== LPC 26:0 ==

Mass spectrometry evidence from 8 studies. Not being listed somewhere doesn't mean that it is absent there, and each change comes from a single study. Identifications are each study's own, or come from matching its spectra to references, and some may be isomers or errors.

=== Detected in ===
blood plasma (Homo sapiens)  4 studies
blood serum (Homo sapiens)  1 study
blood plasma (Macaca mulatta with Plasmodium knowlesi)  1 study
feces (Mus musculus)  1 study
blood plasma (Rattus norvegicus)  1 study

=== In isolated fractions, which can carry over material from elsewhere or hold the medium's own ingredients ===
bone marrow, blood plasma (Macaca mulatta with Plasmodium knowlesi)  1 study